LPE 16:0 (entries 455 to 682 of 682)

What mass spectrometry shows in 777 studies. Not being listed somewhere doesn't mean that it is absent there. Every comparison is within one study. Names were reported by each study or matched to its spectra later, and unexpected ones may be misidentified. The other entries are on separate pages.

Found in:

- shoot (Secale cereale) [1 study]
- intestine (Seriola dumerili) [1 study]
- liver (Silurus meridionalis) [1 study]
- intestinal contents (Siniperca chuatsi) [1 study]
- fruit (Solanum lycopersicum) [1 study]
- root tip (Solanum lycopersicum) [1 study]
- tuber (Solanum tuberosum) [1 study]
- shoot (Solanum tuberosum) [1 study]
- leaf (Solanum tuberosum with Phytophthora infestans) [1 study]
- seed (Sorghum bicolor) [1 study]
- root (Sorghum bicolor) [1 study]
- cultured cells (Streptomyces ambofaciens) [1 study]
- oocytes (Sus scrofa) [1 study]
- cecal content (Sus scrofa) [1 study]
- cervix (Sus scrofa) [1 study]
- endometrium (Sus scrofa) [1 study]
- colon contents (Sus scrofa) [1 study]
- backfat (Sus scrofa) [1 study]
- jejunum (Sus scrofa) [1 study]
- abdominal subcutaneous adipose tissue (Sus scrofa) [1 study]
- perivascular adipose tissue (Sus scrofa) [1 study]
- bone marrow adipose tissue (Sus scrofa) [1 study]
- mesenteric adipose tissue (Sus scrofa) [1 study]
- epicardial adipose tissue (Sus scrofa) [1 study]
- omental adipose tissue (Sus scrofa) [1 study]
- subcutaneous adipose tissue (Sus scrofa) [1 study]
- intermuscular adipose tissue (Sus scrofa) [1 study]
- mammary adipose tissue (Sus scrofa) [1 study]
- pericardial adipose tissue (Sus scrofa) [1 study]
- perirenal adipose tissue (Sus scrofa) [1 study]
- retroperitoneal adipose tissue (Sus scrofa) [1 study]
- spleen-associated adipose tissue (Sus scrofa) [1 study]
- placenta (Sus scrofa) [1 study]
- sausage (Sus scrofa) [1 study]
- heart (Sus scrofa) [1 study]
- liver (Sus scrofa) [1 study]
- ileum (Sus scrofa) [1 study]
- leaf (Taraxacum officinale) [1 study]
- fine root (Taraxacum officinale) [1 study]
- pupa (Telenomus remus) [1 study]
- larva (Tenebrio molitor) [1 study]
- feces (Trachemys scripta elegans) [1 study]
- fruiting body (Tremella fuciformis) [1 study]
- leaf (Trisetum flavescens) [1 study]
- fine root (Trisetum flavescens) [1 study]
- anther (Triticum aestivum) [1 study]
- anther (Triticum aestivum with Fusarium graminearum) [1 study]
- bloodstream form (Trypanosoma brucei) [1 study]
- semen (Tursiops truncatus) [1 study]
- seminal plasma (Tursiops truncatus) [1 study]
- blubber (Tursiops truncatus) [1 study]
- cultured cells (Vibrio harveyi) [1 study]
- leaf (Vicia cracca) [1 study]
- fine root (Vicia cracca) [1 study]
- seed (Vicia faba) [1 study]
- flower (Vitex negundo) [1 study]
- stem (Vitex negundo) [1 study]
- leaf (Vitex negundo) [1 study]
- cane (Vitis vinifera) [1 study]
- berry (Vitis vinifera) [1 study]
- leaf (Zea mays) [1 study]
- soil (microbial community) [1 study]
- fermented mung bean sour liquid (microbial community with Vigna radiata) [1 study]
- pasture forage (microbial community) [1 study]
- compost (microbial community) [1 study]
- enrichment culture (microbial community) [1 study]
- rhizosphere soil (microbial community with Solanum lycopersicum) [1 study]
- rhizosphere soil (microbial community with Solanum lycopersicum with Ralstonia solanacearum) [1 study]
- anaerobic microcosm (microbial community) [1 study]
- plastisphere (microbial community) [1 study]
- rhizosphere soil (microbial community with Carthamus tinctorius) [1 study]
- agricultural soil (microbial community) [1 study]
- compost (microbial community with Agaricus bisporus) [1 study]
- rhizosphere (microbial community with Nicotiana tabacum) [1 study]
- fermented vegetable (microbial community with Brassica napus with Allium chrysanthum) [1 study]
- supragingival dental plaque (microbial community with Homo sapiens) [1 study]
- stinky tofu brine (microbial community with Glycine max) [1 study]
- lake water (microbial community) [1 study]

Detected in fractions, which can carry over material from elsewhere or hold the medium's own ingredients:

- cultured cells, culture medium (Acinetobacter lwoffii) [1 study]
- cultured cells, extracellular vesicles (Alicyclobacillus acidoterrestris) [1 study]
- cultured cells, culture medium (Bacillus subtilis) [1 study]
- flight muscle, mitochondria (Drosophila melanogaster) [1 study]
- root exudate (Haloxylon ammodendron) [1 study]
- fruit, extracellular vesicles (Hippophae rhamnoides) [1 study]
- Huh7 cells, Golgi apparatus (Homo sapiens) [1 study]
- PANC-1 cells, culture medium (Homo sapiens) [1 study]
- Ect1/E6E7 cells, culture medium (Homo sapiens) [1 study]
- Ect1/E6E7 cells, culture medium (Homo sapiens with Acinetobacter lwoffii) [1 study]
- urine, extracellular vesicles (Homo sapiens) [1 study]
- glioblastoma stem cells, culture medium (Homo sapiens) [1 study]
- glioblastoma stem cells, culture medium (Homo sapiens with Rattus norvegicus) [1 study]
- adipocytes, culture medium (Homo sapiens) [1 study]
- U251 cells, Golgi apparatus (Homo sapiens) [1 study]
- U251 cells, endoplasmic reticulum (Homo sapiens) [1 study]
- brain, Golgi apparatus (Homo sapiens) [1 study]
- brain, synaptic junctions (Mus musculus) [1 study]
- root, root exudates (Musa acuminata) [1 study]
- brain organoids, culture medium (Rattus norvegicus) [1 study]
- brain, crude synaptosomal fraction (Rattus norvegicus) [1 study]
- brain, synaptosomes (Rattus norvegicus) [1 study]
- brain, synaptic junctions (Rattus norvegicus) [1 study]
- root exudates (Zostera marina) [1 study]
- synthetic bacterial community culture, culture medium (microbial community) [1 study]

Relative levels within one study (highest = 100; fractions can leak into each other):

- Capsicum annuum: seed 100, fruit stalk 87, placenta 68, pericarp 65, down to calyx 33
- Capsicum annuum: seed 100, fruit stalk 60, placenta 53, pericarp 38, down to calyx 26
- Vitex negundo: flower 100, stem 46, leaf 46
- Vitex negundo: flower 100, stem 41, leaf 32
- Populus tremula: expanding xylem 100, cambium 83, mature xylem 28, phloem 19
- Camellia lanceoleosa: seed kernel 100, seed coat 92, root 62, stem 48, down to leaf 10

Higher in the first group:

- intratracheal LPS (8 h) vs saline [serum of male C57BL/6 mice]: 1.7-fold (n=5)
- type 2 diabetes vs healthy [human blood serum from fasting adults]: 1.7-fold (n=20)
- maturation stage (about 175-180 days) vs expansion stage (115 days) [bulbils of field-grown Tiegun yam (Dioscorea polystachya)]: 1.8-fold (n=6)
- 24 h activation vs naive (0 h) [splenic CD8+ T cells from 8-week-old C57BL/6J mice, cultured in vitro]: 2.5-fold (n=3)
- 48 h activation vs naive (0 h) [splenic CD8+ T cells from 8-week-old C57BL/6J mice, cultured in vitro]: 2.2-fold (n=3)
- intestinal Muc2 knockout vs wild type, both with cerulein-induced acute pancreatitis [cecal contents of mice]: 1.7-fold (n=5)
- Envigo (hyperparasitemia-susceptible) vs Jackson (resistant) vendor mice [cecal content of 7-week-old female C57BL/6 mice]: 1.9-fold (n=6)
- pre-IBD (high-fat diet plus antibiotics) vs healthy control [colon tissue of mice]: 1.7-fold (n=6)
- ASN2 deletion vs wild type, both 3 h in DMEM [Candida glabrata cells incubated in DMEM]: 2.6-fold (n=6)
- 50 vs 30 days after pollination [embryos of developing Juglans mandshurica fruit]: 5-fold (n=3)
- TOFA (8 h) vs DMSO [SV40 large T-immortalized mouse embryonic fibroblasts]: 2.2-fold (n=3)
- TOFA plus erastin vs erastin alone (8 h) [SV40 large T-immortalized mouse embryonic fibroblasts]: 1.6-fold (n=3)
- antibiotic treatment vs none, both PRV-infected (2 dpi) [feces of mice]: 3.2-fold (n=4)
- 250 vs 0 kg N/ha applied nitrogen, ADAS Rosemaund 2014 [groats of field-grown oat (Avena sativa) cultivars Balado, Gerald, Mascani and Tardis]: 5.5-fold (n=7)
- 280 vs 0 kg N/ha applied nitrogen, ADAS Rosemaund 2015 [groats of field-grown oat (Avena sativa) cultivars Balado, Gerald, Mascani and Tardis]: 3.9-fold (n=11)
- 200 vs 0 kg N/ha applied nitrogen, Lydbury North 2014 [groats of field-grown oat (Avena sativa) cultivars Balado, Gerald, Mascani and Tardis]: 5.9-fold (n=12)
- SGMS1 knockout vs wild type [human Huh7 hepatoma cells]: 1.7-fold (n=6)
- L4 larvae (from dolphin) vs L3 larvae (from hake) [whole larvae of the parasitic nematode Anisakis simplex]: 3.2-fold (n=4)
- PEG-6000 osmotic stress (48 h) vs before treatment [leaves of Zea mays B73 seedlings]: 2.4-fold (n=3)
- PEG-6000 osmotic stress (96 h) vs before treatment [leaves of Zea mays B73 seedlings]: 2.1-fold (n=3)
- esca scorched vs chlorotic leaves [leaves of field-grown Vitis vinifera 'Malvasia Fina' vines]: 5.3-fold (n=6)
- P. infestans 96 hpi vs before inoculation, susceptible cultivar Favorita [leaves of potato (Solanum tuberosum) plantlets]: 5.5-fold (n=6)
- P. syringae DC3000 vs mock (72 h), wild type Col-0 [leaves of 5-week-old Arabidopsis thaliana plants (Col-0 background)]: 3.9-fold (n=4)
- P. syringae DC3000 vs mock (24 h), med16 mutant [leaves of 5-week-old Arabidopsis thaliana plants (Col-0 background)]: 3.6-fold (n=4)
- P. syringae DC3000 vs mock (72 h), med16 mutant [leaves of 5-week-old Arabidopsis thaliana plants (Col-0 background)]: 14-fold (n=4)
- P. syringae DC3000 vs mock (24 h), med18 mutant [leaves of 5-week-old Arabidopsis thaliana plants (Col-0 background)]: 2-fold (n=4); this study has 8 more such comparisons
- freezing at -4 °C vs 8 °C, Zhejiang cultivar [leaves of Kandelia obovata seedlings]: 9.1-fold (n=6)
- recovery at 4 °C vs freezing at -4 °C, Zhejiang cultivar [leaves of Kandelia obovata seedlings]: 2.2-fold (n=6)
- northern Zhejiang vs southern Fujian cultivar, both frozen at -4 °C [leaves of Kandelia obovata seedlings]: 3.5-fold (n=6)
- freezing at -4 °C vs 8 °C, Fujian cultivar [leaves of Kandelia obovata seedlings]: 2-fold (n=6)
- hepatocyte PGC-1α4 overexpression vs Alb-Cre control, females on MASLD diet [liver of female mice fed a high-fat, high-fructose, cholesterol-rich diet]: 1.5-fold (n=10)
- grade III (anaplastic) vs grade I (benign) meningioma [human meningioma tumour tissue]: 1.6-fold (n=6)
- Hi-MYC vs wild type, both on control diet [dorsolateral prostate lobes of 24-week-old FVB mice]: 15-fold (n=6)
- Hi-MYC vs wild type, both on high-fat diet [dorsolateral prostate lobes of 24-week-old FVB mice]: 22-fold (n=6)
- pupae vs 3-day-old larvae [whole bodies of the parasitoid wasp Lysiphlebia japonica dissected from cotton-melon aphids]: 1.9-fold (n=6)
- DMXAA (16 h) vs unstimulated [mouse RAW 264.7 macrophage cells]: 2.1-fold (n=3)
- tobacco–safflower rotation at Longpan vs soybean–safflower rotation at Chenghai [rhizosphere soil of flowering safflower (Carthamus tinctorius) in field plots in Yunnan]: 11-fold (n=6)
- apple orchard intercropping at Lijiang vs soybean–safflower rotation at Chenghai [rhizosphere soil of flowering safflower (Carthamus tinctorius) in field plots in Yunnan]: 15-fold (n=6)
- cv. Zhaodong vs cv. Blue Moon, October (5 °C soil) [roots of field-grown Medicago sativa (alfalfa) on saline-alkali soil]: 1.9-fold (n=4)
- 7 d drought vs well watered, cultivar Ganon 3 [roots of alfalfa (Medicago sativa) seedlings]: 3.5-fold (n=6)
- 1 d rewatering after drought vs drought, cultivar WL168 [roots of alfalfa (Medicago sativa) seedlings]: 3.1-fold (n=6)
- 5 d rewatering after drought vs drought, cultivar WL168 [roots of alfalfa (Medicago sativa) seedlings]: 3.3-fold (n=6)
- high light vs control light, 24 h [leaf rosettes of soil-grown Arabidopsis thaliana Columbia plants]: 2.7-fold (n=3)
- high light vs control light, 48 h [leaf rosettes of soil-grown Arabidopsis thaliana Columbia plants]: 3.1-fold (n=3)
- insulin adipogenic induction vs uninduced [cultured skeletal muscle satellite cells isolated from longissimus dorsi of 1-day-old Hu sheep]: 2.3-fold (n=6)
- acute wound edge day 7 vs unwounded skin [skin biopsies from the lower leg of older human adults]: 1.5-fold (n=13)
- secondary forest vs brushwood soil [surface soil (0-10 cm) from a karst area in southern China]: 2.1-fold (n=9)
- 180 vs 90 days after planting [tubers of 'Tiegun' yam (Dioscorea polystachya)]: 2.1-fold (n=6)

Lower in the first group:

- cisplatin (10 µM, 24 h) vs control [cisplatin-resistant human A2780/DDP ovarian cancer cells]: 1.9-fold (n=3)
- influenza A H1N1 (WSN) infection vs mock [human A549 lung adenocarcinoma cells]: 2.1-fold (n=6)
- Fusarium graminearum co-culture 24 h vs 0 h [anthers of Triticum aestivum plants at flowering]: 2.1-fold (n=3)
- steroid-induced ONFH stage III/IV vs healthy controls [blood plasma of adult humans]: 1.8-fold (n=19)
- community-acquired pneumonia vs non-pneumonia controls [blood plasma of hospitalized adult patients]: 2.3-fold (n=97)
- high-fat diet vs normal diet, both with LPS [blood serum of LPS-treated mice]: 1.7-fold (n=6)
- carbapenem-susceptible K. pneumoniae sepsis vs culture-negative sepsis [serum of adult sepsis patients]: 1.6-fold (n=15)
- 96 h after activation vs naive (0 h) [splenic CD8+ T cells from 8-week-old C57BL/6J mice, cultured in vitro]: 1.6-fold (n=3)
- DSS-induced colitis vs healthy control [cecal contents of C57 mice]: 3.2-fold (n=8)
- pvdA deletion vs wild type, both grown with 2.0 mg/L cadmium [cells of Pseudomonas umsongensis strain CR14]: 2.2-fold (n=6)
- acid stress at pH 2.5 vs control at pH 4.0 [exosomes (extracellular vesicles) isolated from cultures of Alicyclobacillus acidoterrestris DSM 3922]: 3.4-fold (n=4)
- patA deletion vs wild type [Mycolicibacterium smegmatis mc2 155 cells grown to mid-log phase in 7H9 medium]: 1.8-fold (n=6)
- algU mutant vs wild type, both under 400 mM NaCl hyperosmotic stress [Pseudomonas protegens cells grown in NB medium with 400 mM NaCl to early log phase]: 2.2-fold (n=6)
- A769662 (8 h) vs DMSO [SV40 large T-immortalized mouse embryonic fibroblasts]: 1.5-fold (n=3)
- Pkm2 knockout (4-hydroxytamoxifen-induced Cre-ER) vs wild type [immortalized mouse embryonic fibroblasts (Pkm2 floxed, Cre-ER)]: 1.7-fold (n=4)
- palmitoleic acid (5 µM, 2 days) vs DMSO [mouse EO771 breast cancer cells]: 2-fold (n=3)
- total lung irradiation vs no irradiation [feces of mice]: 2.5-fold (n=6)
- wild vs captive red deer [feces of Gansu red deer (Cervus elaphus kansuensis)]: 6.2-fold (n=6)
- antibiotic treatment vs untreated [feces of female C57BL/6J mice]: 1.9-fold (n=8)
- fermentation day 5 vs day 0 [Huang Suan fermented vegetable made from young rapeseed pods and Allium chrysanthum]: 2.6-fold (n=3)
- fermentation day 10 vs day 0 [Huang Suan fermented vegetable made from young rapeseed pods and Allium chrysanthum]: 1.7-fold (n=3)
- fermentation day 15 vs day 0 [Huang Suan fermented vegetable made from young rapeseed pods and Allium chrysanthum]: 1.8-fold (n=3)
- fermentation day 20 vs day 0 [Huang Suan fermented vegetable made from young rapeseed pods and Allium chrysanthum]: 2.7-fold (n=3)
- blue vs brown forewing form [forewings of adult Lycorma delicatula spotted lanternflies]: 1.7-fold (n=6)
- myocardial ischemia-reperfusion (infarct border zone) vs sham [left ventricular myocardium of male C57BL/6J mice]: 1.7-fold (n=8)
- 3-bromopyruvate (2 h) vs water vehicle [human Hep-G2 hepatoblastoma cells]: 2.1-fold (n=4)
- simvastatin (2 h) vs DMSO vehicle [human Hep-G2 hepatoblastoma cells]: 5.6-fold (n=4)
- mevastatin (2 h) vs DMSO vehicle [human Hep-G2 hepatoblastoma cells]: 2.4-fold (n=4)
- antimycin A (2 h) vs DMSO vehicle [human Hep-G2 hepatoblastoma cells]: 1.6-fold (n=4)
- Borrelia burgdorferi infection (1 h) vs uninfected [Ixodes scapularis ISE6 embryonic cells]: 1.7-fold (n=4)
- ccRCC tumour vs adjacent normal kidney [surgically resected human kidney tissue from clear cell renal cell carcinoma patients]: 13-fold (n=11)
- noon (12:00) vs night (2:00) sampling [planktonic microbiome from Lake Taihu surface water collected on 0.7 µm glass-fibre filters]: 7-fold (n=4)
- noon (12:00) vs night (2:00) sampling [phytoplankton from Lake Taihu surface water collected with a 20 µm net]: 1.8-fold (n=4)
- 48 h re-watering vs 96 h PEG-6000 osmotic stress [leaves of Zea mays B73 seedlings]: 2.5-fold (n=3)
- 35S::sp-GhJAZ24 transgenic vs wild type [leaves of Nicotiana benthamiana plants]: 1.6-fold (n=6)
- after vs before solid-state fermentation with Aspergillus cristatus [Epimedium brevicornu leaf material for solid-state fermentation]: 4-fold (n=3)
- 5 days of storage at 7 °C vs just after cutting, fast-browning cultivar [fresh-cut leaf midribs of iceberg lettuce (Lactuca sativa)]: 2.1-fold (n=5)
- PDAC tumor vs non-tumor pancreatic tissue [pancreatic tissue from patients with pancreatic ductal adenocarcinoma]: 3.8-fold (n=33)
- co-culture with Bacillus SG15 vs seawater, 32 days [polyps of the moon jellyfish Aurelia coerulea]: 1.9-fold (n=6)
- oligomycin (1 µM overnight) vs untreated, wild type [human Ramos Burkitt lymphoma cells]: 1.7-fold (n=4)
- October (5 °C soil, cold acclimation) vs September (20 °C soil), cv. Blue Moon [roots of field-grown Medicago sativa (alfalfa) on saline-alkali soil]: 3.8-fold (n=4)
- cv. Zhaodong vs cv. Blue Moon, September (20 °C soil) [roots of field-grown Medicago sativa (alfalfa) on saline-alkali soil]: 1.8-fold (n=4)
- 7 d drought vs well watered, cultivar WL168 [roots of alfalfa (Medicago sativa) seedlings]: 4.8-fold (n=6)
- drought-resistant WL168 vs drought-sensitive Ganon 3, both after 7 d drought [roots of alfalfa (Medicago sativa) seedlings]: 3.3-fold (n=6)
- glutinous cultivar GJH1 vs non-glutinous cultivar BTx623 [developing grains of Sorghum bicolor 32 days after flowering]: 5-fold (n=3)
- men aged 45-54 vs men aged 26-30 [human semen]: 1.7-fold (n=30)
- gonadotropin-treated idiopathic hypogonadotropic hypogonadism vs healthy [seminal plasma of men]: 1.8-fold (n=13)
- brushwood vs grassland soil [surface soil (0-10 cm) from a karst area in southern China]: 1.7-fold (n=9)
- 15 days vs 0 days of fermentation [Changsha stinky tofu fermentation brine]: 8.1-fold (n=6)
- 30 days vs 0 days of fermentation [Changsha stinky tofu fermentation brine]: 6.4-fold (n=6)
- 45 days vs 0 days of fermentation [Changsha stinky tofu fermentation brine]: 10-fold (n=6)
- 60 days vs 0 days of fermentation [Changsha stinky tofu fermentation brine]: 3.5-fold (n=6)
- storage at 12 °C vs 5 °C, both for 40 d [taproots of greenhouse-grown sugarbeet (Beta vulgaris) plants]: 2.3-fold (n=6)
- storage at 12 °C vs 5 °C, both for 120 d [taproots of greenhouse-grown sugarbeet (Beta vulgaris) plants]: 1.8-fold (n=6)

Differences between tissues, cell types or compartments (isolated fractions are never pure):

- calyx vs pericarp [Capsicum annuum]: 1.6-fold lower (n=3)
- colonic vs duodenal contents, control mice [Mus musculus]: 6-fold lower (n=6)
- flower vs stem [Vitex negundo]: 2.1-fold higher (n=3)
- flower vs leaf [Vitex negundo]: 2.2-fold higher (n=3)
- flower vs leaf [Camellia lanceoleosa]: 3.6-fold higher (n=3)
- stipe vs calyx [Capsicum annuum]: 2.3-fold higher (n=3)
- leaf vs fine root [Geranium pratense]: 3.9-fold higher (n=19)
- leaf vs fine root [Knautia arvensis]: 1.6-fold lower (n=24)
- leaf vs fine root [Lathyrus pratensis]: 2-fold lower (n=27)
- leaf vs fine root [Lotus corniculatus]: 1.9-fold lower (n=22); this study has 3 more such comparisons
- mature xylem vs expanding xylem [Populus tremula]: 3.3-fold lower (n=5)
- phloem vs cambium [Populus tremula]: 3.9-fold lower (n=5)
- root vs leaf [Camellia lanceoleosa]: 5.9-fold higher (n=3)
- root tip vs leaf, control plants [Solanum lycopersicum]: 3.2-fold higher (n=6)
- seed vs pericarp [Capsicum annuum]: 1.6-fold higher (n=3)
- stem vs leaf [Camellia lanceoleosa]: 4.9-fold higher (n=3)
- endoplasmic reticulum vs Golgi apparatus, IDH1 wild-type cells [Homo sapiens U251 cells]: 1.8-fold higher (n=3)